Tyr-Asn

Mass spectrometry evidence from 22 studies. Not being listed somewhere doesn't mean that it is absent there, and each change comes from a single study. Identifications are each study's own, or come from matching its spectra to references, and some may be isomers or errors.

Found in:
- feces (Mus musculus) [3 studies]
- salivary gland (Aedes aegypti) [1 study]
- fruiting body (Auricularia heimuer) [1 study]
- seed (Chenopodium album) [1 study]
- seed (Chenopodium formosanum) [1 study]
- seed (Chenopodium quinoa) [1 study]
- intestine (Ctenopharyngodon idella) [1 study]
- cultured cells (Escherichia coli) [1 study]
- jejunal contents (Gallus gallus) [1 study]
- vagina (Homo sapiens) [1 study]
- stomach (Homo sapiens) [1 study]
- AGS cells (Homo sapiens) [1 study]
- feces (Homo sapiens) [1 study]
- blood serum (Mus musculus) [1 study]
- hepatocellular carcinoma (Mus musculus) [1 study]
- tumor-associated macrophages (Mus musculus) [1 study]
- colon contents (Mus musculus) [1 study]
- flower (Piper sarmentosum) [1 study]
- fruit (Piper sarmentosum) [1 study]
- root (Piper sarmentosum) [1 study]
- stem (Piper sarmentosum) [1 study]

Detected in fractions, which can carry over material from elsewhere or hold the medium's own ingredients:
- cell suspension culture, soluble fraction (Arabidopsis thaliana) [1 study]
- cultured cells, culture medium (Bacillus sp. HC-1) [1 study]
- cultured cells, culture medium (Gordonia sp. HAEJ-1) [1 study]
- cultured cells, culture medium (Lacticaseibacillus rhamnosus) [1 study]
- cultured cells, culture medium (Leucobacter sp. HA-1 with Bacillus sp. HC-1) [1 study]
- cultured cells, culture medium (Leucobacter sp. HA-1 with Gordonia sp. HAEJ-1) [1 study]
- cultured cells, culture medium (Limosilactobacillus fermentum) [1 study]

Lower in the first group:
- culture supernatant of 1/10 LB medium supplemented with Gordonia sp. HAEJ-1 cell-lysate supernatant | Leucobacter sp. HA-1 grown vs uninoculated, in medium with Gordonia sp. HAEJ-1 lysate | 1.6× (n=3)
- conditioned MRS medium of Lacticaseibacillus rhamnosus M2b cultures | uric acid (6400 µmol/L, 48 h) vs MRS medium alone | 3.3× (n=6)